Metabolites in the transverse colon compartment of a human fecal SHIME fermenter (positive-mode LC-MS)

A human fecal community was cultured in a SHIME in vitro gut model. Feed with polysaccharides, yeast extract, peptone, mucin, pancreatic juice and ox bile passes in turn through vessels that simulate the ascending, transverse and descending colon. The transverse colon vessel receives material from the ascending vessel and is kept at pH 6.15-6.4. Cell-free supernatants from sampling days over 22 days were profiled by untargeted reversed-phase LC-MS in positive ion mode.

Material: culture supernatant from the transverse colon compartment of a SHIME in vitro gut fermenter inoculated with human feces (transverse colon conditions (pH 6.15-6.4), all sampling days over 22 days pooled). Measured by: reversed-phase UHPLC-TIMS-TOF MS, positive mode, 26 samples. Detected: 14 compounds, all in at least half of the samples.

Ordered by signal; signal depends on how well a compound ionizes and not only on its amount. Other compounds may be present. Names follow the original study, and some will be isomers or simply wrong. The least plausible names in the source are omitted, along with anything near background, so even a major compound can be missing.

- 12-Ketolithocholic acid
- Cyclo(Leu-Pro)
- N1-Acetylspermidine
- Cyclo(Pro-Val)
- Cyclo(Pro-Tyr)
- Leucine
- N-Acetylcadaverine
- Phenylalanine
- LPC 16:0
- LPC 18:0
- Indole-3-propionic acid
- Nicotinic acid
- Indolelactic acid
- Riboflavin

A keto bile acid annotated as 12-ketolithocholic acid tops the list. Such compounds arise when gut bacteria oxidize bile acids, but isomers may not be distinguished. Cyclic dipeptides and the polyamine derivative N1-acetylspermidine follow, with free leucine, N-acetylcadaverine and phenylalanine lower. The 26 samples are repeated time points from two parallel units seeded with one donor's feces.